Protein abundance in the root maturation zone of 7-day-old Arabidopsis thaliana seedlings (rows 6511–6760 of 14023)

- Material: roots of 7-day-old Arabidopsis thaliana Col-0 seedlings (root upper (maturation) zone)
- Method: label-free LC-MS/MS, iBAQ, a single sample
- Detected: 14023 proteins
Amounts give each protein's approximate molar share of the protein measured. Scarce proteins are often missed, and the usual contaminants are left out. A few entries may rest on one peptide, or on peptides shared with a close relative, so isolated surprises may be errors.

- KOR2, Endoglucanase 7 [O04478] [7.2 ppm]
- ACBP3, Acyl-CoA-binding domain-containing protein 3 [Q9STX1] [7.2 ppm]
- At3g07170, AT3G07170 protein [AT3G07170] [7.2 ppm]
- XI-1, Myosin-5 [Q39160] [7.2 ppm]
- AT5G01250 [7.2 ppm]
- PCMP-E16, Pentatricopeptide repeat-containing protein At5g39350 [Q9FLZ9] [7.2 ppm]
- At5g60530, Late embryogenesis abundant (LEA) protein-like protein [AT5G60530] [7.2 ppm]
- SRL1, Pre-mRNA splicing factor SR-like 1 [Q8RWB1] [7.2 ppm]
- At5g57210, Rab-GAP TBC domain-containing protein [AT5G57210] [7.2 ppm]
- BIM1, Transcription factor BIM1 [Q9LEZ3] [7.2 ppm]
- MAP65-2, 65-kDa microtubule-associated protein 2 [Q8LEG3] [7.2 ppm]
- EXLA2, Expansin-like A2 [Q9SVE5] [7.2 ppm]
- At2g45750, Probable methyltransferase PMT16 [O80844] [7.2 ppm]
- RBL2, RHOMBOID-like protein 2 [Q9CAN1] [7.2 ppm]
- TIC, Protein TIME FOR COFFEE [Q94KE2] [7.2 ppm]
- At4g30900, Endonuclease/exonuclease/phosphatase domain-containing protein [AT4G30900] [7.2 ppm]
- At2g27680, At2g27680/F15K20.22 [AT2G27680] [7.2 ppm]
- SRM1, Transcription factor SRM1 [Q9FNN6] [7.2 ppm]
- RBL3, RHOMBOID-like protein 3 [Q9LYP1] [7.2 ppm]
- At1g61100, Disease resistance protein (TIR class) [AT1G61100] [7.2 ppm]
- At2g24990, Serine/threonine-protein kinase RIO1 [AT2G24990] [7.1 ppm]
- At1g73920, Partial AB-hydrolase lipase domain-containing protein [AT1G73920] [7.1 ppm]
- At1g60640, Stress response protein [AT1G60640] [7.1 ppm]
- ESP4 [AT5G01400] [7.1 ppm]
- SKI2, DExH-box ATP-dependent RNA helicase DExH11 [F4JAA5] [7.1 ppm]
- AT2G46890, Oxidoreductase [7.1 ppm]
- rpl22, Large ribosomal subunit protein uL22c [P56795] [7.1 ppm]
- At2g44870, Expressed protein [AT2G44870] [7.1 ppm]
- URGT1, UDP-rhamnose/UDP-galactose transporter 1 [Q9SRE4] [7.1 ppm]
- GK3, Guanylate kinase 3, chloroplastic [Q94JM2] [7.1 ppm]
- At5g11640, Thioredoxin superfamily protein [AT5G11640] [7.1 ppm]
- At1g26170, ARM repeat superfamily protein [AT1G26170] [7.1 ppm]
- At2g19270, AT2G19270 protein [AT2G19270] [7.1 ppm]
- FTSHI1, Probable inactive ATP-dependent zinc metalloprotease FTSHI 1, chloroplastic [O22993] [7.1 ppm]
- CYP95, Peptidyl-prolyl cis-trans isomerase CYP95 [Q8RWY7] [7.1 ppm]
- TGD1, Protein TRIGALACTOSYLDIACYLGLYCEROL 1, chloroplastic [Q8L4R0] [7.1 ppm]
- MYOB1, Myosin-binding protein 1 [F4HXQ7] [7.1 ppm]
- DEGP10, Protease Do-like 10, mitochondrial [Q9FIV6] [7.1 ppm]
- MIEL1, E3 ubiquitin-protein ligase MIEL1 [Q8VZK0] [7.1 ppm]
- At1g29220, Transcriptional regulator family protein [AT1G29220] [7.1 ppm]
- LPR1, Multicopper oxidase LPR1 [F4I4K5] [7.1 ppm]
- CID6, Polyadenylate-binding protein-interacting protein 6 [Q6NQH9] [7.1 ppm]
- CuAOalpha2, Amine oxidase [copper-containing] alpha 2, peroxisomal [F4IAX0] [7.1 ppm]
- At1g52820, (thale cress) hypothetical protein [AT1G52820] [7.1 ppm]
- At1g07790, Histone H2B.1 [Q9LQQ4] [7.1 ppm]
- At3g12300, BUG22 [AT3G12300] [7.1 ppm]
- CaMKMT, Calmodulin-lysine N-methyltransferase [F4JNX3] [7.1 ppm]
- LPCAT2, Lysophospholipid acyltransferase 2 [Q9CAN8] [7.1 ppm]
- At5g04440, (thale cress) hypothetical protein [AT5G04440] [7 ppm]
- At5g56140, KH domain-containing protein At5g56140 [Q9FKT4] [7 ppm]
- At1g75130, Putative cytochrome P450 [AT1G75130] [7 ppm]
- ICME, Isoprenylcysteine alpha-carbonyl methylesterase ICME [Q94AS5] [7 ppm]
- CYP712A1 [AT2G42250] [7 ppm]
- At3g25840, Protein kinase like protein [AT3G25840] [7 ppm]
- At4g06599, Ubiquitin-like domain-containing CTD phosphatase [Q8W3M6] [7 ppm]
- At4g12300, Cytochrome P450 [AT4G12300] [7 ppm]
- BRI1, Protein BRASSINOSTEROID INSENSITIVE 1 [O22476] [7 ppm]
- TIC21, Protein TIC 21, chloroplastic [Q9SHU7] [7 ppm]
- DEGP14, Putative protease Do-like 14 [Q3E6S8] [7 ppm]
- RGXT2, UDP-D-xylose:L-fucose alpha-1,3-D-xylosyltransferase [Q9ZSJ0] [7 ppm]
- At5g06440, AT5G06440 protein [AT5G06440] [7 ppm]
- FUT4, Probable fucosyltransferase 4 [Q9SJP2] [7 ppm]
- PP2C42, Probable protein phosphatase 2C 42 [Q0V7V2] [7 ppm]
- At3g07690, Glycerol-3-phosphate dehydrogenase [NAD(+)] At3g07690, cytosolic [Q9S785] [7 ppm]
- PRP40C, Pre-mRNA-processing protein 40C [Q9LT25] [7 ppm]
- NEK5, Serine/threonine-protein kinase Nek5 [Q0WPH8] [7 ppm]
- LOX6, Lipoxygenase 6, chloroplastic [Q9CAG3] [7 ppm]
- SHM7, Serine hydroxymethyltransferase 7 [Q84WV0] [7 ppm]
- At4g24270, RRM domain-containing protein [AT4G24270] [7 ppm]
- VIR, Protein virilizer homolog [F4J8G7] [7 ppm]
- At1g11390, Protein kinase superfamily protein [AT1G11390] [7 ppm]
- LTPG17, Non-specific lipid transfer protein GPI-anchored 17 [Q8GYS8] [7 ppm]
- At1g04900, Protein arginine methyltransferase NDUFAF7 [AT1G04900] [7 ppm]
- At5g09960, (thale cress) hypothetical protein [AT5G09960] [7 ppm]
- APUM3, Pumilio homolog 3 [Q9ZW02] [7 ppm]
- PNC2, Peroxisomal adenine nucleotide carrier 2 [Q8VZS0] [7 ppm]
- ABCC5, ABC transporter C family member 5 [Q7GB25] [7 ppm]
- At5g40020, Thaumatin-like protein [AT5G40020] [7 ppm]
- FGT1, Protein FORGETTER 1 [F4IF36] [7 ppm]
- PDF1A, Peptide deformylase 1A, chloroplastic/mitochondrial [Q9FV53] [6.9 ppm]
- RABA3, Ras-related protein RABA3 [Q9LNK1] [6.9 ppm]
- At1g56080, (thale cress) hypothetical protein [AT1G56080] [6.9 ppm]
- At4g08300, WAT1-related protein At4g08300 [Q501F8] [6.9 ppm]
- RH17, DEAD-box ATP-dependent RNA helicase 17 [Q7XJN0] [6.9 ppm]
- GPL1, GLABROUS1 enhancer-binding protein-like 1 [Q8VYD2] [6.9 ppm]
- SPS4, Sucrose-phosphate synthase 4 [F4JLK2] [6.9 ppm]
- CPL3, RNA polymerase II C-terminal domain phosphatase-like 3 [Q8LL04] [6.9 ppm]
- DIM1A, Ribosomal RNA small subunit methyltransferase [O22268] [6.9 ppm]
- BZIP68, bZIP transcription factor 68 [Q84LG2] [6.9 ppm]
- At1g22060, Sporulation-specific protein [AT1G22060] [6.9 ppm]
- At1g14160, CASP-like protein 1A1 [Q9XI72] [6.9 ppm]
- At2g23890, Uncharacterized protein At2g23890 [AT2G23890] [6.9 ppm]
- At2g10950, BSD domain-containing protein [AT2G10950] [6.9 ppm]
- DABB1, Stress-response A/B barrel domain-containing protein DABB1 [Q9SYD8] [6.9 ppm]
- At5g11600, Uncharacterized protein At5g11600 [AT5G11600] [6.9 ppm]
- ZFN1, Zinc finger CCCH domain-containing protein 33 [Q8GXX7] [6.9 ppm]
- At3g55290, (thale cress) hypothetical protein [AT3G55290] [6.9 ppm]
- SAC1, Phosphatidylinositol-3-phosphatase SAC1 [Q7XZU3] [6.9 ppm]
- At1g69680, (thale cress) hypothetical protein [AT1G69680] [6.9 ppm]
- ALN, Allantoinase [Q94AP0] [6.9 ppm]
- CJD1, Protein CHLOROPLAST J-LIKE DOMAIN 1, chloroplastic [Q93WG3] [6.9 ppm]
- ORP1C, Oxysterol-binding protein-related protein 1C [Q8L751] [6.9 ppm]
- At2g42475, MATH domain and coiled-coil domain-containing protein At2g42475 [P0DKG6] [6.9 ppm]
- AT5G37530 [6.9 ppm]
- At4g01590, DNA-directed RNA polymerase III subunit [AT4G01590] [6.8 ppm]
- At1g11820, Glucan endo-1,3-beta-glucosidase 1 [O65399] [6.8 ppm]
- NDA2, Internal alternative NAD(P)H-ubiquinone oxidoreductase A2, mitochondrial [O80874] [6.8 ppm]
- At5g49770, Probable leucine-rich repeat receptor-like protein kinase At5g49770 [Q9LT96] [6.8 ppm]
- APE1 [AT5G38660] [6.8 ppm]
- CPK17, Calcium-dependent protein kinase 17 [Q9FMP5] [6.8 ppm]
- FPS2, Farnesyl pyrophosphate synthase 2 [Q43315] [6.8 ppm]
- TOP2, DNA topoisomerase 2 [P30182] [6.8 ppm]
- CHLD, Magnesium-chelatase subunit ChlD, chloroplastic [Q9SJE1] [6.8 ppm]
- At4g26190, Uncharacterized protein At4g26190 [AT4G26190] [6.8 ppm]
- At5g16890, Exostosin family protein [AT5G16890] [6.8 ppm]
- AT5G47860 [6.8 ppm]
- LPP3, Putative lipid phosphate phosphatase 3, chloroplastic [Q8LFD1] [6.8 ppm]
- GPAT9, Glycerol-3-phosphate acyltransferase 9 [Q8GWG0] [6.8 ppm]
- PGPP1, Phosphatidylglycerophosphate phosphatase 1, chloroplastic/mitochondrial [Q9LXR9] [6.8 ppm]
- At1g06960, U2 small nuclear ribonucleoprotein B'' 2 [Q8H1S6] [6.8 ppm]
- PAO2, Polyamine oxidase 2 [Q9SKX5] [6.8 ppm]
- DFC, Protein DOWNSTREAM OF FLC [Q9LX15] [6.8 ppm]
- NUP96, Nuclear pore complex protein NUP96 [Q8LLD0] [6.8 ppm]
- GEK1, D-aminoacyl-tRNA deacylase [Q9ZPQ3] [6.8 ppm]
- SUA, SUPPRESSOR OF ABI3-5 [F4JCU0] [6.8 ppm]
- DGK1, Diacylglycerol kinase 1 [Q39017] [6.8 ppm]
- MPK20, Mitogen-activated protein kinase 20 [Q9SJG9] [6.8 ppm]
- At2g24440, (thale cress) hypothetical protein [AT2G24440] [6.8 ppm]
- SUN5, SUN domain-containing protein 5 [F4JPE9] [6.8 ppm]
- At2g44730, Alcohol dehydrogenase transcription factor Myb/SANT-like family protein [AT2G44730] [6.8 ppm]
- SCPL3, Serine carboxypeptidase-like 3 [Q9CAU1] [6.8 ppm]
- KELP, RNA polymerase II transcriptional coactivator KELP [O65155] [6.8 ppm]
- FTSHI4, Probable inactive ATP-dependent zinc metalloprotease FTSHI 4, chloroplastic [F4KF14] [6.8 ppm]
- At5g17390, (thale cress) hypothetical protein [AT5G17390] [6.8 ppm]
- MAPR4, Membrane-associated progesterone-binding protein 4 [Q2HIW2] [6.8 ppm]
- At5g39800, (thale cress) hypothetical protein [AT5G39800] [6.8 ppm]
- PILS2, Protein PIN-LIKES 2 [Q9C999] [6.7 ppm]
- At1g33780, Electron transporter, putative (DUF179) [AT1G33780] [6.7 ppm]
- FAD3, Acyl-lipid omega-3 desaturase (cytochrome b5), endoplasmic reticulum [P48623] [6.7 ppm]
- At5g59870, Probable histone H2A.7 [Q9FJE8] [6.7 ppm]
- LCAT4, Lecithin-cholesterol acyltransferase-like 4 [Q71N54] [6.7 ppm]
- At3g61520, Pentatricopeptide repeat-containing protein At3g61520, mitochondrial [Q9M316] [6.7 ppm]
- At4g12070, Uncharacterized protein At4g12070/F16J13_140 [AT4G12070] [6.7 ppm]
- CABIN1, Calcineurin-binding protein 1 [F4JV59] [6.7 ppm]
- At3g07565, Myb-like domain-containing protein [AT3G07565] [6.7 ppm]
- PCO5, Plant cysteine oxidase 5 [Q9LXT4] [6.7 ppm]
- At1g32730, Electron carrier/iron ion-binding protein [AT1G32730] [6.7 ppm]
- At2g01640, Expressed protein [AT2G01640] [6.7 ppm]
- VTI12, Vesicle transport v-SNARE 12 [Q9SEL5] [6.7 ppm]
- DBR4, Double-stranded RNA-binding protein 4 [Q8H1D4] [6.7 ppm]
- At2g39805, Protein YIP [AT2G39805] [6.7 ppm]
- VUP1, Vascular-related unknown protein 1 [Q9LSZ3] [6.7 ppm]
- At5g18470, Bulb-type lectin domain-containing protein [AT5G18470] [6.7 ppm]
- MSH2, DNA mismatch repair protein MSH2 [O24617] [6.7 ppm]
- MTA, N(6)-adenosine-methyltransferase MT-A70-like [O82486] [6.7 ppm]
- STL1, Probable glycosyltransferase STELLO1 [O22943] [6.7 ppm]
- At2g21190, ER lumen protein retaining receptor family protein [AT2G21190] [6.7 ppm]
- At5g47430, E3 ubiquitin ligase PQT3-like [B9DFV2] [6.7 ppm]
- TMN5, Transmembrane 9 superfamily member 5 [F4HW17] [6.7 ppm]
- ARID5, AT-rich interactive domain-containing protein 5 [Q0WNR6] [6.7 ppm]
- At2g44510, Protein BCCIP homolog [O64885] [6.7 ppm]
- At3g17420, Probable receptor-like protein kinase At3g17420 [Q9LRP3] [6.7 ppm]
- PME59, Probable pectinesterase/pectinesterase inhibitor 59 [Q9FHN5] [6.7 ppm]
- AT2G43150 [6.7 ppm]
- SRK2B, Serine/threonine-protein kinase SRK2B [Q9C958] [6.7 ppm]
- At3g51950, Zinc finger CCCH domain-containing protein 46 [Q9SV09] [6.7 ppm]
- At3g23310, non-specific serine/threonine protein kinase [AT3G23310] [6.7 ppm]
- At1g48650, DExH-box ATP-dependent RNA helicase DExH3 [F4HYJ7] [6.7 ppm]
- At2g40630, Uncharacterized conserved protein (UCP030365) [AT2G40630] [6.7 ppm]
- At5g66550, Maf-like protein [AT5G66550] [6.7 ppm]
- EDR1, Serine/threonine-protein kinase EDR1 [Q9FPR3] [6.7 ppm]
- At4g28200, Uncharacterized protein At4g28200 [AT4G28200] [6.7 ppm]
- TPR16 [AT5G12430] [6.7 ppm]
- OSCA1, Hyperosmolality-gated Ca2+ permeable channel 1.1 [Q9XEA1] [6.7 ppm]
- PIRL1, Plant intracellular Ras-group-related LRR protein 1 [Q9FFJ3] [6.7 ppm]
- At3g20380, TRAF-like family protein [AT3G20380] [6.7 ppm]
- At1g30680, Twinkle homolog protein, chloroplastic/mitochondrial [B5X582] [6.6 ppm]
- VPS3, Vacuolar sorting protein 3 [F4I312] [6.6 ppm]
- At1g54920, Uncharacterized protein At1g54920 [AT1G54920] [6.6 ppm]
- At2g16860, Pre-mRNA-splicing factor SYF2 [AT2G16860] [6.6 ppm]
- APC7, Anaphase-promoting complex subunit 7 [Q8VY89] [6.6 ppm]
- AT5G62030 [6.6 ppm]
- At4g15120, VQ domain-containing protein [AT4G15120] [6.6 ppm]
- CYP86A8, Cytochrome P450 86A8 [O80823] [6.6 ppm]
- At2g38180, GDSL esterase/lipase At2g38180 [O80443] [6.6 ppm]
- At1g51580, (thale cress) hypothetical protein [AT1G51580] [6.6 ppm]
- LSH9, Protein LIGHT-DEPENDENT SHORT HYPOCOTYLS 9 [Q9SN52] [6.6 ppm]
- CSLD2, Cellulose synthase-like protein D2 [Q9LFL0] [6.6 ppm]
- At4g25835, AAA-ATPase At4g25835 [Q8RY66] [6.6 ppm]
- At1g06500, AT1G06500 protein [AT1G06500] [6.6 ppm]
- IPT9, tRNA dimethylallyltransferase 9 [Q9C5J6] [6.6 ppm]
- At3g02510, Regulator of chromosome condensation (RCC1) family protein [AT3G02510] [6.6 ppm]
- RPL28, Large ribosomal subunit protein bL28c [O22795] [6.6 ppm]
- AAPT1, Choline/ethanolaminephosphotransferase 1 [O82567] [6.6 ppm]
- TKPR1, Tetraketide alpha-pyrone reductase 1 [Q500U8] [6.6 ppm]
- At1g02150, Pentatricopeptide repeat-containing protein At1g02150 [Q8LPS6] [6.6 ppm]
- AGD1, ADP-ribosylation factor GTPase-activating protein AGD1 [Q9FIT8] [6.6 ppm]
- At5g53900, Transcription factor MYC/MYB N-terminal domain-containing protein [AT5G53900] [6.6 ppm]
- ARR9, Two-component response regulator ARR9 [O80366] [6.6 ppm]
- At4g28410, Aminotransferase class I/classII large domain-containing protein [AT4G28410] [6.6 ppm]
- AT5G42860 [6.6 ppm]
- At4g10620, Uncharacterized protein [AT4G10620] [6.6 ppm]
- CBSDUFCH2, DUF21 domain-containing protein At1g55930, chloroplastic [Q84R21] [6.6 ppm]
- At2g19400, non-specific serine/threonine protein kinase [AT2G19400] [6.6 ppm]
- At5g55960, Transmembrane protein 245 [AT5G55960] [6.6 ppm]
- CYP734A1, Cytochrome P450 734A1 [O48786] [6.6 ppm]
- CAP-D2, Condensin-1 complex subunit CAP-D2 [A0A1I9LM04] [6.6 ppm]
- GAE3, UDP-glucuronate 4-epimerase 3 [O81312] [6.6 ppm]
- KO, Ent-kaurene oxidase, chloroplastic [Q93ZB2] [6.5 ppm]
- At3g47420, Putative glycerol-3-phosphate transporter 1 [Q9C5L3] [6.5 ppm]
- At2g23370, Cyclin delta-3 [AT2G23370] [6.5 ppm]
- ABCC3, ABC transporter C family member 3 [Q9LK64] [6.5 ppm]
- SCPL4, Serine carboxypeptidase-like 4 [Q9CAU4] [6.5 ppm]
- ARPC2A, Actin-related protein 2/3 complex subunit 2A [Q8LGI3] [6.5 ppm]
- RPS27AA, Ubiquitin-ribosomal protein eS31z fusion protein [P59271] [6.5 ppm]
- BPM4, BTB/POZ and MATH domain-containing protein 4 [Q9SRV1] [6.5 ppm]
- HVA22K, HVA22-like protein k [Q6NLY8] [6.5 ppm]
- At3g54980, Pentatricopeptide repeat-containing protein At3g54980, mitochondrial [Q9SV46] [6.5 ppm]
- ALB4, ALBINO3-like protein 1, chloroplastic [Q9FYL3] [6.5 ppm]
- MORF4, Multiple organellar RNA editing factor 4, mitochondrial [O48582] [6.5 ppm]
- APC1, Calcium-dependent mitochondrial ATP-magnesium/phosphate carrier protein 1 [Q9FLS8] [6.5 ppm]
- PLC1, Phosphoinositide phospholipase C 1 [Q39032] [6.5 ppm]
- SPP3B, Probable sucrose-phosphatase 3b [Q93XN8] [6.5 ppm]
- At1g72470, Exocyst subunit Exo70 family protein [AT1G72470] [6.5 ppm]
- At1g30760, Monolignol oxidoreductase AtBBE-like 13 [Q93ZA3] [6.5 ppm]
- CSTF64, Cleavage stimulating factor 64 [Q9M9G6] [6.5 ppm]
- CSTF77, Cleavage stimulation factor subunit 77 [Q8GUP1] [6.5 ppm]
- CYP705A22, Cytochrome P450 705A22 [Q9LJY5] [6.5 ppm]
- At5g58370, EngB-type G domain-containing protein [AT5G58370] [6.5 ppm]
- ULP2B, Probable ubiquitin-like-specific protease 2B [Q8L7S0] [6.5 ppm]
- At4g07820, (thale cress) hypothetical protein [AT4G07820] [6.5 ppm]
- At2g04865, Protein MAIN-LIKE 2 [F4IFD0] [6.5 ppm]
- PEX11A, Peroxisomal membrane protein 11A [Q9FZF1] [6.5 ppm]
- At4g04750, Sugar transporter ERD6-like 14 [Q8GXK5] [6.5 ppm]
- UBP7, Ubiquitin carboxyl-terminal hydrolase 7 [Q84WC6] [6.5 ppm]
- DTX12, Protein DETOXIFICATION 12 [Q8L731] [6.5 ppm]
- At3g05850, (thale cress) hypothetical protein [AT3G05850] [6.5 ppm]
- At2g35330, Uncharacterized protein At2g35330 [AT2G35330] [6.5 ppm]
- HMG2, 3-hydroxy-3-methylglutaryl-coenzyme A reductase 2 [P43256] [6.5 ppm]
- At2g43945, Cysteine sulfinate desulfinase/cysteine desulfurase and related enzymes [AT2G43945] [6.5 ppm]
- RPS15AB, Small ribosomal subunit protein uS8mz [O82205] [6.5 ppm]
- PDLP7, Plasmodesmata-located protein 7 [Q0WPN8] [6.5 ppm]
- CESA2, Cellulose synthase A catalytic subunit 2 [UDP-forming] [O48947] [6.5 ppm]
- PER28, Peroxidase 28 [Q9SS67] [6.5 ppm]
- CASP, Protein CASP [Q9LS42] [6.5 ppm]
- CB5LP, Cytochrome B5-like protein [O22704] [6.4 ppm]
- At5g39490, Probable F-box protein At5g39490 [Q9FLY7] [6.4 ppm]
- At3g25930, Adenine nucleotide alpha hydrolases-like superfamily protein [AT3G25930] [6.4 ppm]
- At4g37330, Cytochrome P450 like protein [AT4G37330] [6.4 ppm]
- RLT2, Homeobox-DDT domain protein RLT2 [Q9FFH1] [6.4 ppm]